Title: Delphinidin 3-glucoside

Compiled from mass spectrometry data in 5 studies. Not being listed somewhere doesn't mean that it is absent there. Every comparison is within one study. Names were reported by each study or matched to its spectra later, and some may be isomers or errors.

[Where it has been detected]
- wine (Vitis vinifera) [2 studies]
- berry (Ribes nigrum) [1 study]
- grape juice (Vitis labrusca) [1 study]
- berry (Vitis vinifera) [1 study]

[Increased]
- Raboso Piave vs Corvina wines, both from Veneto [single-cultivar red wines from Vitis vinifera grapes (2016 vintage, before malolactic fermentation)]: 6.7× (n=6)